**Leaf metabolites of northern (Zhejiang) versus southern (Fujian) Kandelia obovata seedlings at 8 °C, positive-mode LC-MS**

Kandelia obovata is a mangrove whose northern range is limited by cold. Seedlings were raised from hypocotyls collected at Wenzhou, Zhejiang, and at Quanzhou, Fujian, then grown side by side for 19 months in Shanghai before a simulated cold wave in incubators. This comparison contrasts mature leaves of the two provenances at the first, 8 °C, stage, measured by untargeted reverse-phase LC-MS in positive ion mode.

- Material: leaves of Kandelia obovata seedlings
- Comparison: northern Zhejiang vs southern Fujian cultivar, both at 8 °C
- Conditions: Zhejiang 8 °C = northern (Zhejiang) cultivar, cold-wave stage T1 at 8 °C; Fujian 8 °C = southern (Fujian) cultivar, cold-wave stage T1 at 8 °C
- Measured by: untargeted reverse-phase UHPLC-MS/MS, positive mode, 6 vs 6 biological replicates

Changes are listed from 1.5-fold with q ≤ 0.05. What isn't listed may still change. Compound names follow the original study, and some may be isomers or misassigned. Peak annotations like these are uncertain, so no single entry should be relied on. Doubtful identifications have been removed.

Of 52 compounds tested, 1 was higher and 1 lower in “Zhejiang 8 °C” than in “Fujian 8 °C”.

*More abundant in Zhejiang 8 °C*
Valine: 1.6x, 6/6 agree.

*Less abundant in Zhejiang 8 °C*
Pyroglutamic acid: 2.2x, 6/6 agree.

Valine is higher and pyroglutamic acid lower in the northern Zhejiang plants. Pyroglutamic acid can form from glutamine or glutamate during extraction and ionization, so its level may partly stand for those amino acids. The plants come from separate wild populations, so differences reflect provenance as a whole.